**Polar metabolite changes between early and late embryogenesis in Anopheles gambiae**

Embryos laid by blood-fed Anopheles gambiae females injected with control GFP dsRNA were sampled 4–6 and 36–38 hours after laying and their polar metabolites compared by LC-MS. By the later time the embryo is close to hatching as a larva, having used much of the yolk supplied by the mother.

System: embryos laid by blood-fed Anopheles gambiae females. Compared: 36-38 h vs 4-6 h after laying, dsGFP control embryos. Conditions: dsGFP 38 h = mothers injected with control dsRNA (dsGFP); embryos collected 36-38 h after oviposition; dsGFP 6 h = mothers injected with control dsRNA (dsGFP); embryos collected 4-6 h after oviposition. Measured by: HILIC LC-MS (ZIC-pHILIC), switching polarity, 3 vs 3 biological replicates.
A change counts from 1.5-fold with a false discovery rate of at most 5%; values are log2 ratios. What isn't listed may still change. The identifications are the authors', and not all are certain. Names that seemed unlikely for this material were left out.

Of 101 compounds tested, 24 were higher and 16 lower in “dsGFP 38 h” than in “dsGFP 6 h”.

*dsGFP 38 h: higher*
{"molecule": "Disaccharide", "log2_fold_change": "+7.3", "same_direction_in": "3/3"}
{"molecule": "Inositol", "log2_fold_change": "+6.0", "same_direction_in": "3/3"}
{"molecule": "N-Acetyltyramine", "log2_fold_change": "+5.0", "same_direction_in": "3/3"}
{"molecule": "2-Aminoadipic acid", "log2_fold_change": "+4.5", "same_direction_in": "3/3"}
{"molecule": "Uridine", "log2_fold_change": "+4.5", "same_direction_in": "3/3"}
{"molecule": "Uracil", "log2_fold_change": "+4.1", "same_direction_in": "3/3"}
{"molecule": "Cytidine", "log2_fold_change": "+3.9", "same_direction_in": "3/3"}
{"molecule": "N6,N6,N6-Trimethyllysine", "log2_fold_change": "+3.7", "same_direction_in": "3/3"}
{"molecule": "Uric acid", "log2_fold_change": "+3.4", "same_direction_in": "3/3"}
{"molecule": "3-Phosphoglyceric acid", "log2_fold_change": "+3.2", "same_direction_in": "3/3"}
{"molecule": "N-Acetylhistamine", "log2_fold_change": "+3.0", "same_direction_in": "3/3"}
{"molecule": "Glucose", "log2_fold_change": "+2.9", "same_direction_in": "3/3"}
{"molecule": "Tyrosine", "log2_fold_change": "+2.8", "same_direction_in": "3/3"}
{"molecule": "GMP", "log2_fold_change": "+2.8", "same_direction_in": "3/3"}
{"molecule": "Taurine", "log2_fold_change": "+2.7", "same_direction_in": "3/3"}
{"molecule": "AMP", "log2_fold_change": "+2.6", "same_direction_in": "3/3"}
{"molecule": "Choline", "log2_fold_change": "+2.2", "same_direction_in": "3/3"}
{"molecule": "Glucosamine 6-phosphate", "log2_fold_change": "+2.1", "same_direction_in": "3/3"}
{"molecule": "CDP-choline", "log2_fold_change": "+1.9", "same_direction_in": "3/3"}
{"molecule": "Fructose bisphosphate", "log2_fold_change": "+1.6", "same_direction_in": "3/3"}
{"molecule": "Pentose", "log2_fold_change": "+1.5", "same_direction_in": "3/3"}
{"molecule": "Leu-Pro", "log2_fold_change": "+1.3", "same_direction_in": "3/3"}
{"molecule": "Xanthine", "log2_fold_change": "+1.3", "same_direction_in": "3/3"}
{"molecule": "CAR 2:0", "log2_fold_change": "+1.1", "same_direction_in": "3/3"}

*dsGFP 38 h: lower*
{"molecule": "Orotic acid", "log2_fold_change": -3.5, "same_direction_in": "3/3"}
{"molecule": "N-Acetylglucosamine 1-phosphate", "log2_fold_change": -3.2, "same_direction_in": "3/3"}
{"molecule": "dTMP", "log2_fold_change": -2.8, "same_direction_in": "3/3"}
{"molecule": "UDP", "log2_fold_change": -2.6, "same_direction_in": "3/3"}
{"molecule": "Glu-Glu", "log2_fold_change": -2.6, "same_direction_in": "3/3"}
{"molecule": "Phosphocholine", "log2_fold_change": -2.3, "same_direction_in": "3/3"}
{"molecule": "CTP", "log2_fold_change": -1.9, "same_direction_in": "3/3"}
{"molecule": "Asparagine", "log2_fold_change": -1.8, "same_direction_in": "3/3"}
{"molecule": "Serine", "log2_fold_change": -1.8, "same_direction_in": "3/3"}
{"molecule": "CAR 6:0", "log2_fold_change": -1.7, "same_direction_in": "3/3"}
{"molecule": "Thymidine", "log2_fold_change": -1.6, "same_direction_in": "3/3"}
{"molecule": "Cytosine", "log2_fold_change": -1.4, "same_direction_in": "3/3"}
{"molecule": "Aspartic acid", "log2_fold_change": -1.1, "same_direction_in": "3/3"}
{"molecule": "Glycine", "log2_fold_change": -1.1, "same_direction_in": "3/3"}
{"molecule": "Xanthurenic acid", "log2_fold_change": -1.1, "same_direction_in": "3/3"}
{"molecule": "Lysine", "log2_fold_change": -1.0, "same_direction_in": "3/3"}

A disaccharide and inositol rise most, and N-acetyltyramine and N-acetylhistamine, N-acetylated forms of the amines tyramine and histamine, also increase strongly. Nucleosides such as uridine and cytidine and the purine end product uric acid rise, while orotic acid, N-acetylglucosamine 1-phosphate, dTMP and UDP fall.